**DG 36:3**

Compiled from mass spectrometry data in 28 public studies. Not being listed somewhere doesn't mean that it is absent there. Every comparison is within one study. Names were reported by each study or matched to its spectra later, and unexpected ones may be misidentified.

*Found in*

• blood plasma (Homo sapiens)	4 studies
• liver (Mus musculus)	4 studies
• blood serum (Homo sapiens)	3 studies
• seedling (Arabidopsis thaliana)	1 study
• seed (Chenopodium album)	1 study
• seed (Chenopodium formosanum)	1 study
• seed (Chenopodium quinoa)	1 study
• blood (Homo sapiens)	1 study
• skeletal muscle (Homo sapiens)	1 study
• heart left ventricle (Homo sapiens)	1 study
• neuroblastoma PDX-derived organoid cells (Homo sapiens)	1 study
• breast milk (Homo sapiens)	1 study
• gingiva (Homo sapiens)	1 study
• OVCAR-8 cells (Homo sapiens)	1 study
• gastrocnemius muscle (Mus musculus)	1 study
• skeletal muscle (Mus musculus)	1 study
• C2C12 cells (Mus musculus)	1 study
• heart (Mus musculus)	1 study
• inner ear (Mus musculus)	1 study
• brown adipose tissue (Mus musculus)	1 study
• liver (Rattus norvegicus)	1 study
• blood serum (Sus scrofa)	1 study

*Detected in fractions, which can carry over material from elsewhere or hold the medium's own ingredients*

• blood plasma, very-low-density lipoproteins (Homo sapiens)	1 study
• hepatocytes, lipid droplets (Mus musculus)	1 study

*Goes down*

• mouse C2C12 cells; Scd1 knockout vs wild type, both differentiated with 10 µM oleic acid: 1.7x (n=3)